# Glucoberteroin

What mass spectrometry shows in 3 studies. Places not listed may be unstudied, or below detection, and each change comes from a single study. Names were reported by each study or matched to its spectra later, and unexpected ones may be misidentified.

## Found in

root (Arabidopsis thaliana) — 1 study
seedling (Arabidopsis thaliana) — 1 study
root (Brassica rapa) — 1 study

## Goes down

whole 11-day-old Arabidopsis thaliana seedlings grown on agar plates | 200 mM NaCl (24 h) vs no NaCl, wild type | 2.2-fold (n=3)